**Free ceramide species in newborn mouse epidermis (Fatp4 heterozygous controls)**

Epidermis was peeled from the trunk skin of newborn mice after EDTA treatment, then lyophilized. Free (unbound) lipids were extracted, separated into fractions, and the ceramide fraction was analysed by direct-infusion electrospray mass spectrometry in negative-ion mode, with internal standards and normalization to dry epidermal weight. The mice are heterozygous for a loss-of-function mutation in Fatp4 (Slc27a4), an acyl-CoA synthetase needed for the skin permeability barrier, and serve as controls for the homozygous mutants.

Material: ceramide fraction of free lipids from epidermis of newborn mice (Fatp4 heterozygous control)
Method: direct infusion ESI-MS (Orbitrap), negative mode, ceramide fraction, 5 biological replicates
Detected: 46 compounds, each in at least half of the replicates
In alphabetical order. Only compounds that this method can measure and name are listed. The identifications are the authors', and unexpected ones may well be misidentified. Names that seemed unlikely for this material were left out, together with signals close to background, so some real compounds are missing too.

molecule	found in
Cer 17:0;O2/26:0 or Cer 18:0;O2/25:0	5/5
Cer 17:1;O2/16:0;(2OH)	5/5
Cer 17:1;O2/24:0 or Cer 18:1;O2/23:0	5/5
Cer 17:1;O2/26:0 or Cer 18:1;O2/25:0	5/5
Cer 17:1;O2/32:0;O(FA 18:2) or Cer 18:1;O2/31:0;O(FA 18:2)	5/5
Cer 17:1;O2/34:1;O(FA 18:2) or Cer 18:1;O2/33:1;O(FA 18:2)	5/5
Cer 18:0;O2/16:0;(2OH)	5/5
Cer 18:0;O2/24:0	5/5
Cer 18:0;O2/26:0	5/5
Cer 18:0;O2/27:1;(2OH) or Cer 18:1;O2/27:0;(2OH)	5/5
Cer 18:0;O3/23:0	5/5
Cer 18:0;O3/24:0	5/5
Cer 18:0;O3/25:0	5/5
Cer 18:0;O3/26:0	5/5
Cer 18:1;O2/16:0	5/5
Cer 18:1;O2/16:0;(2OH)	5/5
Cer 18:1;O2/16:1	3/5
Cer 18:1;O2/18:0	3/5
Cer 18:1;O2/18:0;(2OH)	5/5
Cer 18:1;O2/18:1	5/5
Cer 18:1;O2/18:2	5/5
Cer 18:1;O2/20:0	5/5
Cer 18:1;O2/22:0	5/5
Cer 18:1;O2/22:0;(2OH)	5/5
Cer 18:1;O2/23:0;(2OH)	5/5
Cer 18:1;O2/24:0	5/5
Cer 18:1;O2/24:0;(2OH) or Cer 16:1;O2/26:0;(3OH)	5/5
Cer 18:1;O2/24:1	5/5
Cer 18:1;O2/24:1;(2OH)	5/5
Cer 18:1;O2/25:0;(2OH) or Cer 17:1;O2/26:0;(3OH)	5/5
Cer 18:1;O2/25:1;(2OH)	5/5
Cer 18:1;O2/26:0	5/5
Cer 18:1;O2/26:0;(2OH) or Cer 18:1;O2/26:0;(3OH)	5/5
Cer 18:1;O2/26:1	5/5
Cer 18:1;O2/26:1;(2OH)	5/5
Cer 18:1;O2/27:0 or Cer 17:1;O2/28:0	5/5
Cer 18:1;O2/28:0	5/5
Cer 18:1;O2/28:0;(2OH) or Cer 18:0;O2/28:1;(2OH)	5/5
Cer 18:1;O2/28:1	4/5
Cer 18:1;O2/30:0;O(FA 18:2)	5/5
Cer 18:1;O2/32:0;O(FA 18:2)	5/5
Cer 18:1;O2/32:1;O(FA 18:2)	5/5
Cer 18:1;O2/34:1;O(FA 18:2)	5/5
Cer 18:1;O2/34:2;O(FA 18:2)	5/5
Cer 18:1;O2/35:1;O(FA 18:2) or Cer 17:1;O2/36:1;O(FA 18:2)	5/5
Cer 18:1;O2/36:1;O(FA 18:2)	5/5

The fraction spans several ceramide classes: non-hydroxy ceramides on sphingosine or dihydrosphingosine, α-hydroxy ceramides, phytosphingosine ceramides (the O3 species), and ω-O-acylceramides in which a 30- to 36-carbon ω-hydroxy chain is esterified to linoleate. Names with two alternatives are isobaric and cannot be told apart by mass alone.